## Serum hydrophobic metabolites in untrained men after a maximal cycling test compared with rest

Healthy untrained men performed a graded cycling ramp test to voluntary exhaustion in the morning, after an overnight fast. Venous serum taken 5 minutes after the test was compared with serum taken 10 minutes before it. Metabolites were measured by untargeted reverse-phase UPLC-MS/MS in positive ion mode, using a method for hydrophobic compounds. Acylcholines are esters of choline with fatty acids.

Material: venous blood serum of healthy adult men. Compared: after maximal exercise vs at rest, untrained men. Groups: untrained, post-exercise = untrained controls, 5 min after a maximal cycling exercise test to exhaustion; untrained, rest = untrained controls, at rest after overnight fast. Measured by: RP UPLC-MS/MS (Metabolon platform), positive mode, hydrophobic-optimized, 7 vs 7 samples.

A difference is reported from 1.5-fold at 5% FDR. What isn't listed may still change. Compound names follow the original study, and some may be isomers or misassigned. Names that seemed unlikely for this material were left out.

Of 187 compounds compared, none was higher and 4 lower in “untrained, post-exercise” than in “untrained, rest”.

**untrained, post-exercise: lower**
Oleoylcholine	15-fold, q=0.0003
Linoleoylcholine (tentative)	15-fold, q=0.0003
Arachidonoylcholine	13-fold, q=0.0002
Palmitoylcholine	10-fold, q=0.0002

The compounds found to fall are long-chain acylcholines, and each drops more than tenfold after exhausting exercise. The same fall is seen after the test in endurance athletes, sprinters and bodybuilders. In some post-exercise samples these compounds were not detected at all.